PI 16:0_22:6

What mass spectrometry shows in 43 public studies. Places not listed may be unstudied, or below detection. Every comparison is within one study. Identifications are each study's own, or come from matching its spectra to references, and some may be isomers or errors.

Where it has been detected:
  blood plasma (Homo sapiens); 5 studies
  liver (Mus musculus); 4 studies
  blood serum (Homo sapiens); 2 studies
  heart (Mus musculus); 2 studies
  blood serum (Mus musculus); 2 studies
  brain (Mus musculus); 2 studies
  kidney (Mus musculus); 2 studies
  CHO-K1 cells (Cricetulus griseus); 1 study
  blood (Homo sapiens); 1 study
  colorectal tumor (Homo sapiens); 1 study
  breast cancer xenograft (Homo sapiens with Mus musculus); 1 study
  breast cancer xenograft (Homo sapiens with Mus musculus with Gallus gallus); 1 study
  HEC-1-B cells (Homo sapiens); 1 study
  urine (Homo sapiens); 1 study
  cerebral cortex (Homo sapiens); 1 study
  breast cancer cell lines (Homo sapiens); 1 study
  striatum (Mus musculus); 1 study
  blood plasma (Mus musculus); 1 study
  oral squamous cell carcinoma (Mus musculus); 1 study
  medial prefrontal cortex (Mus musculus); 1 study
  skin (Mus musculus); 1 study
  inguinal white adipose tissue (Mus musculus); 1 study
  tear fluid (Mus musculus); 1 study
  colon (Mus musculus); 1 study
  hepatocytes (Mus musculus); 1 study
  milk (Mus musculus); 1 study
  cerebral cortex (Mus musculus); 1 study
  retina (Mus musculus); 1 study
  hippocampus (Mus musculus); 1 study
  blood serum (Rattus norvegicus); 1 study
  blood plasma (Sus scrofa); 1 study
  liver (Sus scrofa); 1 study

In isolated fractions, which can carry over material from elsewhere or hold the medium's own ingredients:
  retina, photoreceptor outer segments (Danio rerio); 1 study
  brain, synaptic junctions (Mus musculus); 1 study

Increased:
  resected lung tissue from patients with early-stage lung adenocarcinoma | early-stage lung adenocarcinoma tumour vs paired normal adjacent tissue | 1.6-fold (n=65)

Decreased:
  human primary triple-negative breast cancer patient-derived xenograft tumour tissue | chick CAM engraftment vs ex vivo slice culture, day 9 | 3.5-fold (n=3)
  human primary triple-negative breast cancer patient-derived xenograft tumour tissue | day 9 vs day 2 on chick CAM, fresh fragments | 2.2-fold (n=3)
  kidneys of male C57BL/6J mice | ischemia-reperfusion injury (45 days) vs uninjured, young mice | 1.7-fold (n=3)
  kidneys of male C57BL/6J mice | ischemia-reperfusion injury (45 days) vs uninjured, aged mice | 3.7-fold (n=3)
  kidneys of male C57BL/6J mice | aged (12 months) vs young (8 weeks), both after ischemia-reperfusion injury | 2.2-fold (n=3)